== TG O-54:3 ==

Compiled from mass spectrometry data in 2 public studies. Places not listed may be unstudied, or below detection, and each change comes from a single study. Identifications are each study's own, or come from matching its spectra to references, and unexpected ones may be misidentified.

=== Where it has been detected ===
monocyte-derived macrophages (Homo sapiens with Mycobacterium tuberculosis); 1 study
ovary (Mytilus edulis); 1 study
testis (Mytilus edulis); 1 study

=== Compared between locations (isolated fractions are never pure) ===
Mytilus edulis; ovary vs testis: 6.4-fold higher (n=43)